# Metabolites remaining in fetal bovine serum medium after 24 h of Staphylococcus aureus biofilm growth

Staphylococcus aureus strain Newman was grown for 24 hours as a biofilm in 50% fetal bovine serum, and the culture supernatant was collected. It was extracted with cold chloroform, methanol and water, silylated and analysed by GC-Orbitrap mass spectrometry against authentic standards.

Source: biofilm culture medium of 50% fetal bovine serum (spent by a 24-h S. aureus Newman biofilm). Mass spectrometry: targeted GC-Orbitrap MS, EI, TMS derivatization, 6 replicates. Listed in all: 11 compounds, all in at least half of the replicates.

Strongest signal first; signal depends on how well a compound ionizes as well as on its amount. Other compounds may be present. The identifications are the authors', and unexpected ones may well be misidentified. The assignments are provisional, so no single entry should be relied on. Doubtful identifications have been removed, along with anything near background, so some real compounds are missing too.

Glycine; myo-Inositol; Stearic acid; Palmitic acid; Lactic acid; Glutamic acid; Succinic acid; Serine; Aspartic acid; Isoleucine; Ornithine or Arginine: seen in 3 of 6.

Glycine, myo-inositol, free fatty acids and lactate are the strongest remaining signals. Lactate is a typical fermentation product of staphylococci.